# Less polar metabolites in normal colorectal tissue adjacent to colorectal cancer (human, reverse-phase targeted LC-MS/MS)

Normal colorectal tissue was collected 5 cm from the tumour margin at surgery for colorectal cancer, in patients without prior radiotherapy or chemotherapy. Metabolites were extracted in aqueous methanol and measured by targeted multiple-reaction-monitoring mass spectrometry after reverse-phase chromatography, which retains less polar compounds such as lysophospholipids, fatty acids, acylcarnitines and bile acids.

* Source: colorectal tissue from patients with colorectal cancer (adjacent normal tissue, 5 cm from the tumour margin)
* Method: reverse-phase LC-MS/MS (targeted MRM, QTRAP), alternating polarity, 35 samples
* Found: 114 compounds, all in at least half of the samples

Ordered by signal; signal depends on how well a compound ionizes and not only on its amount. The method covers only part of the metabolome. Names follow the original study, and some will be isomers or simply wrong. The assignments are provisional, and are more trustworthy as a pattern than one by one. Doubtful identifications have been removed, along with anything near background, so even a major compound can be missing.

rank	metabolite	seen_in
1	LPC 16:0	35/35
2	LPC 18:1	35/35
3	LPC 18:0	35/35
4	LPC 18:2	35/35
5	LPC 17:0	35/35
6	FA 16:1	35/35
7	FA 18:2	35/35
8	Palmitic acid	35/35
9	LPE 18:1	35/35
10	LPE 18:0	35/35
11	LPC O-16:0	35/35
12	LPE 16:0	35/35
13	LPC 20:4	35/35
14	LPE 18:2	35/35
15	CAR 4:0	35/35
16	LPC O-18:1	35/35
17	CAR 16:0	35/35
18	Arachidonic acid	35/35
19	Indolelactic acid	35/35
20	LPC O-16:1	35/35
21	Sphingosine	35/35
22	Spermidine	35/35
23	7-Methylguanosine	35/35
24	CAR 18:1	35/35
25	LPC 16:1	35/35
26	LPC 20:3	35/35
27	p-Cresol sulfate	35/35
28	CAR 5:0	35/35
29	dGMP	35/35
30	Ribulose 5-phosphate	35/35
31	N-Acetyllysine	35/35
32	N6,N6,N6-Trimethyllysine	35/35
33	LPC 22:4	35/35
34	CAR 18:2	35/35
35	Met-Glu	35/35
36	LPE 16:1	35/35
37	CAR 14:0	35/35
38	Phe-Glu	35/35
39	1-Methylguanine	35/35
40	Glu-Leu	35/35
41	LPC 14:0	35/35
42	CAR 16:1	35/35
43	LPE 20:4	35/35
44	Glycerol 3-phosphate	35/35
45	5-Hydroxyindoleacetic acid	21/35
46	Sphingosylphosphocholine	35/35
47	CAR 6:0	35/35
48	LPC 22:5	35/35
49	Trp-Glu	35/35
50	Thymine	35/35
51	Sphinganine	35/35
52	6-keto-Prostaglandin F1alpha	35/35
53	Lithocholic acid	33/35
54	13-HODE	35/35
55	Chenodeoxycholic acid	35/35
56	Phe-Pro	35/35
57	Prostaglandin E2	35/35
58	Deoxycholic acid	35/35
59	LPE 20:3	35/35
60	Ser-Ile	35/35
61	Asp-Tyr	35/35
62	15-HETE	35/35
63	CAR 14:1	35/35
64	3-Hydroxyisovaleric acid	35/35
65	Phe-Val	35/35
66	Thr-Phe	35/35
67	Dihydrothymine	35/35
68	5'-Methylthioadenosine	35/35
69	TXB2	35/35
70	Tyr-Leu	35/35
71	LPE 22:6	35/35
72	Pyridoxal	35/35
73	Phe-Met	35/35
74	12-HETE	35/35
75	Cholic acid	35/35
76	Dihydrouracil	35/35
77	LPE 22:4	31/35
78	Saccharopine	35/35
79	CAR 5:1	35/35
80	UDP-glucose	35/35
81	N-Acetylaspartylglutamic acid	35/35
82	Caffeine	35/35
83	N-Acetylhistidine	35/35
84	CAR 5:0;DC	35/35
85	2-Hydroxyglutaric acid	35/35
86	CAR 14:2	35/35
87	FA 20:2	35/35
88	Prostaglandin F2alpha	35/35
89	LPE 22:5	35/35
90	Pro-His	35/35
91	N1-Acetylspermine	35/35
92	CAR 12:0	35/35
93	Phe-Phe	35/35
94	Paraxanthine	35/35
95	Deoxyuridine	35/35
96	N-Acetylvaline	35/35
97	12,13-DiHOME	35/35
98	FA 20:1	33/35
99	4-Pyridoxic acid	35/35
100	12-HHTrE	35/35
101	CAR 10:1	35/35
102	CAR 10:0	33/35
103	Biliverdin	35/35
104	LPE 20:5	35/35
105	CAR 8:0	35/35
106	S1P	35/35
107	Indoxyl sulfate	33/35
108	NADP+	31/35
109	ADP-ribose	33/35
110	FMN	35/35
111	Thiamine monophosphate	35/35
112	Cortisol	31/35
113	N-Acetyltryptophan	33/35
114	Glycochenodeoxycholic acid	32/35

Lysophosphatidylcholines dominate the top, led by LPC 16:0 and LPC 18:1, followed by free fatty acids, lysophosphatidylethanolamines and acylcarnitines. Secondary bile acids such as deoxycholic and lithocholic acid and the microbial product p-cresol sulfate are also detected, reflecting the gut lumen and its bacteria. Because response differs between compounds in this targeted method, ranks across chemical classes are only approximate.